Small-molecule content of cisplatin-resistant A2780/DDP human ovarian cancer cells (positive-ion LC-MS)

A2780/DDP is a cisplatin-resistant line derived from the A2780 human ovarian cancer cell line. Untreated cell pellets were extracted in cold methanol–water with repeated freeze–thaw cycles. The extracts were profiled by untargeted reversed-phase LC-MS in positive-ion mode, which favours amines, amino acids, nucleosides and choline-containing lipids.

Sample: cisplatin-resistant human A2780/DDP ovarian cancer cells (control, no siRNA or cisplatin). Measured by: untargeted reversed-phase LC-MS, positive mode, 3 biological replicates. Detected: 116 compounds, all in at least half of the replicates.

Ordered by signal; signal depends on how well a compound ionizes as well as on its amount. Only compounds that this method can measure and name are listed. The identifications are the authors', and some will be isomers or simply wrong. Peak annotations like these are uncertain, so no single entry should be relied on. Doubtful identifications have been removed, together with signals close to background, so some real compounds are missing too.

| rank | molecule |
| --- | --- |
| 1 | Nicotinamide |
| 2 | Isoleucine |
| 3 | Choline |
| 4 | PC 16:0_22:6 |
| 5 | Hypoxanthine |
| 6 | LPC 18:1 |
| 7 | LPC 16:1 |
| 8 | Proline |
| 9 | PC 16:0_18:1 |
| 10 | LPC 18:2 |
| 11 | PC 16:0_18:2 |
| 12 | LPC 14:0 |
| 13 | Tryptophan |
| 14 | LPC 20:4 |
| 15 | 5'-Methylthioadenosine |
| 16 | Glutamic acid |
| 17 | Glutathione |
| 18 | Arginine |
| 19 | 1-Methylnicotinamide |
| 20 | Methionine |
| 21 | Adenosine |
| 22 | PC 14:0_18:0 |
| 23 | LPE 18:1 |
| 24 | Lysine |
| 25 | SM 18:1;O2/16:0 |
| 26 | PC P-18:1_16:0 |
| 27 | Nicotinic acid |
| 28 | LPE 16:0 |
| 29 | Thiamine |
| 30 | PC P-18:0_16:0 |
| 31 | Uracil |
| 32 | Spermidine |
| 33 | LPC 20:3 |
| 34 | gamma-Glu-Leu |
| 35 | Ile-Asp |
| 36 | Pyridoxamine |
| 37 | Inosine |
| 38 | Dimethylarginine |
| 39 | Phosphocholine |
| 40 | Tyr-Lys |
| 41 | N1-Acetylspermidine |
| 42 | Phe-Gly |
| 43 | Guanine |
| 44 | S-Adenosylhomocysteine |
| 45 | Pyridoxine |
| 46 | NAD+ |
| 47 | Glu-Phe |
| 48 | Lys-Tyr |
| 49 | N-Acetyllysine |
| 50 | Creatine |
| 51 | Sphinganine |
| 52 | Glycerophosphocholine |
| 53 | LPC 22:5 |
| 54 | Carnitine |
| 55 | Glu-Pro |
| 56 | Pro-Ile |
| 57 | Guanosine |
| 58 | Pyridoxal |
| 59 | CAR 16:0 |
| 60 | LPC P-16:0 |
| 61 | CAR 5:0 |
| 62 | Ser-Lys |
| 63 | MG 16:0 |
| 64 | Tyr-Glu |
| 65 | Glucosamine |
| 66 | SM 18:1;O2/24:1 |
| 67 | Fructose 6-phosphate |
| 68 | Tyr-Gly |
| 69 | 7-Methylguanosine |
| 70 | Pantetheine 4'-phosphate |
| 71 | CAR 4:0 |
| 72 | Thr-Tyr |
| 73 | Phosphocreatine |
| 74 | Asp-Val |
| 75 | Trp-Asp |
| 76 | CAR 14:0 |
| 77 | Deoxyadenosine |
| 78 | Tyr-Asp |
| 79 | Leu-Pro |
| 80 | CAR 2:0 |
| 81 | Pro-Asn |
| 82 | N2,N2-Dimethylguanosine |
| 83 | ADP |
| 84 | Putrescine |
| 85 | Phe-Glu |
| 86 | 2'-Deoxyinosine |
| 87 | N6-Methyladenosine |
| 88 | Pro-Glu |
| 89 | S-Adenosylmethionine |
| 90 | Phe-Asn |
| 91 | Leu-Ser |
| 92 | CAR 16:1 |
| 93 | Trp-Glu |
| 94 | Methionine sulfoxide |
| 95 | Ser-Phe |
| 96 | Phe-Asp |
| 97 | Ala-Glu |
| 98 | DG 18:0_18:2 |
| 99 | Pro-Tyr |
| 100 | Tyr-Val |
| 101 | NADP+ |
| 102 | Glu-Leu |
| 103 | ADP-ribose |
| 104 | Riboflavin |
| 105 | Ile-Asn |
| 106 | Glu-Tyr |
| 107 | Leu-Leu |
| 108 | CAR 18:1 |
| 109 | Phe-Phe |
| 110 | CAR 6:0 |
| 111 | Leu-Phe |
| 112 | Folic acid |
| 113 | Ser-Glu |
| 114 | Met-Glu |
| 115 | Val-Tyr |
| 116 | CDP-choline |

Nicotinamide, isoleucine and choline give the strongest signals. Phosphatidylcholines and lysophosphatidylcholines are prominent, and ether-linked PCs, sphingomyelins and a series of acylcarnitines are also detected. Ionization efficiency differs widely between compounds, so signal rank is not a direct measure of relative amount.